Metabolites of moon jellyfish (Aurelia coerulea) polyps kept in seawater, positive-ion LC-MS

Polyps are the attached, asexually budding stage of the moon jellyfish. Here polyps were kept for 32 days in normal seawater in multiwell plates and fed brine shrimp nauplii periodically. They served as the control for a bacterial co-culture experiment. Each sample pools many whole polyps, profiled by untargeted reverse-phase LC-MS in positive ion mode.

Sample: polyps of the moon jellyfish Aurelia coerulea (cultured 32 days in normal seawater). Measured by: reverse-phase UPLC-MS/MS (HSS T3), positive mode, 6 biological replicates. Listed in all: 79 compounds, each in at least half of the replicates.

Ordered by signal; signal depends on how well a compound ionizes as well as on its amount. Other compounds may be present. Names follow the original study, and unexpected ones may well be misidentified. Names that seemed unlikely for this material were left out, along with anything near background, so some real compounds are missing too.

LPC 18:1; LPC 20:4; Betaine; LPE P-18:0; LPC 16:0; 1-Methylguanosine; LPE 20:4; LPC 18:2; Glutamic acid; Pro-Val; Deoxyguanosine; Uracil; Glycerophosphocholine; Phe-Pro; Tyr-Pro; Pantothenic acid; LPE P-16:0; CAR 3:0; LPE 18:1; Thymine; Nicotinic acid; Pro-Phe; LPE 16:0; Sphinganine; Leu-Arg; Lys-Ile; Ser-Leu; Creatine.
Riboflavin; Asp-Leu; Val-Ile; Val-Val; LPC 14:0; MG 18:1; gamma-Glu-Gly; Pro-Gln; gamma-Glu-Leu; Leu-Ile; Ser-Val; 2'-O-Methylguanosine; Ala-Val; Glutamine; Leu-Thr; Val-Glu; Ala-Leu; dAMP; Carnitine; Pro-Arg; gamma-Glu-Tyr; 7-Methylguanosine; Val-Phe; Cytidine; Asp-Val; Asn-Leu; Deoxycarnitine; Nicotinamide.
CMP; Asn-Phe; GMP; Thr-Tyr; Cytosine; 5'-Methylthioadenosine; CAR 2:0; Leu-Tyr; Tyr-Leu; Lys-Phe; Aspartic acid; Pro-Lys; Asn-Pro; Deoxyadenosine; Phe-Arg; dGMP; Asp-Met; Val-Arg; UMP; Thr-Ala; Thr-Met; Pipecolic acid; AMP.

Lysophosphatidylcholines dominate the list, followed by betaine, an osmolyte typical of marine invertebrates. Methylated nucleosides, short dipeptides and the vitamins pantothenic acid, nicotinic acid and riboflavin are also detected.